Metabolites in thioglycolate-elicited mouse peritoneal macrophages before polarization

Mice were given an intraperitoneal injection of thioglycolate, which draws macrophages into the peritoneal cavity. The cells were then washed out, purified by adherence in DMEM culture and extracted for a targeted panel of polar metabolites. These cells received no GABA and no inflammatory stimulus, and were collected at the start of the polarization period. They serve as the resting reference in a study of how GABA affects macrophage inflammation.

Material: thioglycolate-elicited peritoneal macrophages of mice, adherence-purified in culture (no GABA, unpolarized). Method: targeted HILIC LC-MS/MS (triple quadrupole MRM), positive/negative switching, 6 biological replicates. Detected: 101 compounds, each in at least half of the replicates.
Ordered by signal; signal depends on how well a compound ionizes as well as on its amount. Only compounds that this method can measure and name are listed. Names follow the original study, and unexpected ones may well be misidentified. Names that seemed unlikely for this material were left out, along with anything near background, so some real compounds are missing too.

Creatinine; Proline; Phenylalanine; Creatine; Arginine; Nicotinamide; Glutamine; Ornithine; Leucine; Valine; Thiamine; Pyridoxine; Adenosine; Glycerophosphocholine; Methionine sulfoxide; AMP; Urocanic acid; Phosphocholine; Glutamic acid; 4-Guanidinobutanoic acid; Betaine; N-Acetylcadaverine; Methionine; Cytidine; Serine; Carnitine; Inosine; 5'-Methylthioadenosine.
Lysine; Pantothenic acid; Histamine; dAMP; Taurine; Tryptophan; Choline; Hypoxanthine; gamma-Glu-Val; Citrulline; Tyrosine; Gly-Leu; Dihydrothymine; Deoxycytidine; Adenine; ADMA; Glycine; 5-Aminopentanoic acid; N6-Acetyllysine; Cytosine; Guanosine; N-Acetylputrescine; Carnosine; Deoxyguanosine; Asparagine; Pyridoxal; Kynurenic acid; GABA.
dCMP; Deoxyinosine; Cholesterol sulfate; Aspartic acid; 5'-Deoxyadenosine; IMP; Argininosuccinic acid; 4-Pyridoxic acid; Glucosamine; N-Acetylglutamine; gamma-Glu-Phe; CMP; 2-Aminoadipic acid; 1-Methylxanthine; Lactic acid; N4-Acetylcytidine; dGMP; NAD+; Anserine; Folic acid; gamma-Glu-Met; Nicotinic acid; N-Acetylphenylalanine; UMP; Allantoic acid; Ureidopropionic acid; Thiamine monophosphate; S-Adenosylhomocysteine.
Kynurenine; Glutathione disulfide; N-Acetylglucosamine; N-Acetyltyrosine; 2'-O-Methyladenosine; Biopterin; N6-Methyladenosine; N2,N2-Dimethylguanosine; Fumaric acid; Xanthosine; Dihydroxyacetone phosphate; cis-Aconitic acid; Riboflavin; UDP-glucose; FAD; Uridine; 7-Methylguanosine.

Creatine, creatinine, proline and several essential amino acids lead the list. Many of the prominent compounds, such as arginine, glutamine, leucine, valine, phenylalanine, nicotinamide, pyridoxine and thiamine, are also DMEM ingredients, so the cell pools may partly reflect uptake from, or carryover of, the medium. Signal in a triple-quadrupole assay depends on each compound's response, so the ranking is only a rough guide to relative amounts.